Small-molecule contents of field-grown tobacco leaves 20 days after topping, by GC-MS

Leaves of the flue-cured tobacco cultivar K326 were collected from field-grown plants 20 days after topping, the removal of the flowering head that redirects growth into the leaves. Each sample pooled several plants. Extracts were derivatized with methoxyamine and trimethylsilyl reagents and profiled by gas chromatography–mass spectrometry. The field site is coded HM and is one of two study locations in Guizhou and Hunan, China (Guiyang or Longshan).

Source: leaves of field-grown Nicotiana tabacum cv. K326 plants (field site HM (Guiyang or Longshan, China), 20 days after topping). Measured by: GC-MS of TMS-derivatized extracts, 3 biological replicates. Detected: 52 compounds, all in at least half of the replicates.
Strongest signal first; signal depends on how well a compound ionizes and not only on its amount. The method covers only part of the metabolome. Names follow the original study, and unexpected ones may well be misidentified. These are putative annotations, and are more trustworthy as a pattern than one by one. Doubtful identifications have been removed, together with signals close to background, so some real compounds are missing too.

* Quinic acid
* Sucrose
* Chlorogenic acid
* Malic acid
* Threonic acid
* Neochlorogenic acid
* Citric acid
* Pyroglutamic acid
* Anatabine
* Alanine
* Proline
* Shikimic acid
* Oxalic acid
* Isocitric acid
* Glucose
* Stearic acid
* alpha-Tocopherol
* Stigmasterol
* Succinic acid
* Leucine
* Threonine
* Tryptophan
* Glutamine
* Fumaric acid
* Glycerol 3-phosphate
* Raffinose
* Phytol
* Galacturonic acid
* Linoleic acid
* Galactose
* Galactinol
* Caffeic acid
* 4-Hydroxybenzoic acid
* Putrescine
* Glycolic acid
* Ascorbic acid
* Serine
* Nornicotine
* Adenine
* Myristic acid
* Tyrosine
* Arabinose
* Methionine
* Lysine
* Glucose 6-phosphate
* Scopolin
* Ethanolamine
* Glycine
* Ferulic acid
* Xylose
* Urea
* Myosmine

Quinic acid, chlorogenic acid, sucrose and malic acid lead the list, which fits a solanaceous leaf rich in caffeoylquinic acids. The tobacco alkaloids anatabine, nornicotine and myosmine are also detected. Derivatized compounds respond very differently in the detector, so the order reflects signal strength and only approximates relative amounts.